Metabolites detected in human blood serum by GC-MS

Serum was collected from people with lung cancer and from age- and sex-matched healthy controls at a surgical clinic. It was extracted with methanol, water and chloroform, then methoximated and silylated for untargeted gas chromatography–mass spectrometry with electron-impact ionization. Compounds were named by matching spectra to reference libraries. The list pools names detected across both groups.

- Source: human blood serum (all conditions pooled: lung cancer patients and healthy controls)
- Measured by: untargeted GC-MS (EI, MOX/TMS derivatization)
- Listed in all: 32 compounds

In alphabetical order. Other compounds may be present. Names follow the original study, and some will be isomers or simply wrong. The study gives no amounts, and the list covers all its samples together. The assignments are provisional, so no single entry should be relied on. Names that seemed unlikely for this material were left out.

- 1,5-Anhydrohexitol
- 2,3,4-Trihydroxybutanoic acid (tentative)
- 2-Hydroxybutyric acid
- 3-Hydroxybutyric acid
- Arachidic acid
- Cholesterol
- Citric acid
- Fructose
- gamma-Tocopherol
- Glucose
- Glycerol
- Glycolic acid
- Heptadecanoic acid
- Hydroxyproline
- Ketoleucine
- Lactic acid
- Leucine
- MG 16:0
- MG 18:0
- myo-Inositol
- Myristic acid
- Oleic acid
- Oxalic acid
- Palmitic acid
- Phosphate
- Pyroglutamic acid
- Pyruvic acid
- Serine
- Stearic acid
- Threonine
- Urea
- Valine

The names cover the small, volatile-after-derivatization compounds that this method handles well: sugars and sugar alcohols such as glucose, fructose, myo-inositol and 1,5-anhydrohexitol, free fatty acids from myristic to arachidic, and amino and organic acids including lactate, pyruvate, citrate and the ketone body 3-hydroxybutyrate. Pyroglutamic acid can form from glutamine or glutamate during derivatization, so it may not reflect the free compound in serum. Monoacylglycerols and the common saturated fatty acids can also be picked up from lab plastics.